== Pyrrolizidine alkaloids in leaf tissue of Jacobaea vulgaris × Jacobaea aquatica F2 hybrids ==

Leaves from F2 hybrids of a cross between tansy ragwort (Jacobaea vulgaris) and marsh ragwort (Jacobaea aquatica) were extracted after their surface had been rinsed off. The extracts were analysed with a targeted LC-MS/MS method for pyrrolizidine alkaloids, defence compounds that occur both as free tertiary bases and as N-oxides and belong to several structural groups (senecionine-, jacobine-, erucifoline- and otosenine-like). The hybrids were chosen to cover a wide range of alkaloid amounts and compositions.

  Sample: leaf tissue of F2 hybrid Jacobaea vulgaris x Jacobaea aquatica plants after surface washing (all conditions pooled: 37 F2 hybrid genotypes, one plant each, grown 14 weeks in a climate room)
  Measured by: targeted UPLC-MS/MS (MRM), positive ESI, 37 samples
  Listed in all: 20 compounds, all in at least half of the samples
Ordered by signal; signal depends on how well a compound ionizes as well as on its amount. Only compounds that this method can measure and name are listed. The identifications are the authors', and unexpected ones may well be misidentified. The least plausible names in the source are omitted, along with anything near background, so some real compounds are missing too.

rank,molecule,detected in
1,Erucifoline N-oxide,37/37
2,Jacobine N-oxide,36/37
3,Seneciphylline N-oxide,36/37
4,Acetylerucifoline N-oxide,37/37
5,Jacobine,31/37
6,Integerrimine N-oxide,31/37
7,Otosenine,29/37
8,Jacozine N-oxide,34/37
9,Acetylseneciphylline N-oxide,33/37
10,Spartioidine N-oxide,30/37
11,Jacoline N-oxide,30/37
12,Erucifoline,34/37
13,Jacoline,27/37
14,Jaconine,25/37
15,Jacozine,27/37
16,Usaramine N-oxide,21/37
17,Jaconine N-oxide,28/37
18,Riddelliine N-oxide,21/37
19,Seneciphylline,23/37
20,Desacetyldoronine,19/37

N-oxides dominate the tissue signal, led by erucifoline N-oxide, jacobine N-oxide, seneciphylline N-oxide and acetylerucifoline N-oxide. This fits the N-oxide being the main stored form of these alkaloids in the plant. The chlorine-containing jaconine and the otonecine-type otosenine are also detected.